== MGDG 18:3_18:3 ==

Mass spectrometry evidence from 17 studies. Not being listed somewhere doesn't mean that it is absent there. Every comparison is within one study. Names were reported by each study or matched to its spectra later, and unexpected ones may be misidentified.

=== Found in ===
- root (Arabidopsis thaliana); 2 studies
- shoot (Arabidopsis thaliana); 2 studies
- seed (Arabidopsis thaliana); 1 study
- leaf (Arachis hypogaea); 1 study
- feces (Bos taurus); 1 study
- seed (Camellia weiningensis); 1 study
- pericarp (Capsicum annuum); 1 study
- seed (Capsicum annuum); 1 study
- placenta (Capsicum annuum); 1 study
- calyx (Capsicum annuum); 1 study
- fruit stalk (Capsicum annuum); 1 study
- hypocotyl (Cucurbita moschata); 1 study
- shoot (Lavandula angustifolia); 1 study
- seed (Medicago truncatula); 1 study
- leaf (Nicotiana tabacum with Bacillus velezensis); 1 study
- leaf (Piper sarmentosum); 1 study
- flower (Piper sarmentosum); 1 study
- fruit (Piper sarmentosum); 1 study
- root (Piper sarmentosum); 1 study
- stem (Piper sarmentosum); 1 study
- phloem (Populus tremula); 1 study
- cambium (Populus tremula); 1 study
- expanding xylem (Populus tremula); 1 study
- mature xylem (Populus tremula); 1 study
- flower (Salix songarica); 1 study
- leaf (Salix songarica); 1 study
- shoot (Secale cereale); 1 study
- berry (Vitis vinifera); 1 study
- leaf (Zea mays); 1 study

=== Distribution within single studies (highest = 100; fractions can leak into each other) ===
- Capsicum annuum: fruit stalk 100, pericarp 83, calyx 77, placenta 38, down to seed 25

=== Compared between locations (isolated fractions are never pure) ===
- Capsicum annuum | placenta vs pericarp | 2.1× lower (n=3)
- Capsicum annuum | seed vs pericarp | 3.2× lower (n=3)